**Astaxanthin**

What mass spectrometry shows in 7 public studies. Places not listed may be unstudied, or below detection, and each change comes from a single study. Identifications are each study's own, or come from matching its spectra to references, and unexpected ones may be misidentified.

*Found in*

liver (Oncorhynchus mykiss); 2 studies
hepatopancreas (Eriocheir sinensis); 1 study
feces (Homo sapiens); 1 study
hepatopancreas (Macrobrachium rosenbergii); 1 study
intestinal contents (Salmo salar); 1 study
sinking marine particles (microbial community); 1 study

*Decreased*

300 m vs 150 m depth — sinking particles (marine snow) collected by net trap in the North Pacific Subtropical Gyre — 2.3-fold (n=13)